== Small molecules in human liver from multi-organ donors (negative-mode LC-MS) ==

This profile covers liver tissue from deceased multi-organ donors who were normoglycemic, pre-diabetic or had type 2 diabetes, measured by reversed-phase liquid chromatography–mass spectrometry in negative ion mode. The liver makes bile acids from cholesterol and conjugates them to glycine or taurine before secreting them into bile.

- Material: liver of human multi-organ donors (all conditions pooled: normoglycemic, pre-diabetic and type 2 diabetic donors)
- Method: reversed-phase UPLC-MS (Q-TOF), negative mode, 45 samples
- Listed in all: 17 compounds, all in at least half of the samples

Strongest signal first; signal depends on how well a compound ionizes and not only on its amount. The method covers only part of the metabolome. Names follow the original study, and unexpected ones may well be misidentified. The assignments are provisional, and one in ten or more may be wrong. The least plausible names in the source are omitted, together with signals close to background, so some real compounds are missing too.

- Inosine
- LPE 16:0
- LPE 18:0
- Xanthine
- Glycochenodeoxycholic acid
- Taurochenodeoxycholic acid
- Glycodeoxycholic acid
- Hypoxanthine
- LPC 18:2
- Tryptophan
- Taurodeoxycholic acid
- Glycocholic acid
- LPC 20:4
- LPC O-16:0
- LPC 20:3
- LPC 20:5
- LPC 22:5

Glycine- and taurine-conjugated bile acids (cholic, chenodeoxycholic and deoxycholic forms) are prominent, as expected for the organ that makes or conjugates them. The purine breakdown products inosine, hypoxanthine and xanthine are also well represented, alongside lysophospholipids. The 45 samples come from 43 donors, so a few donors contribute more than one sample.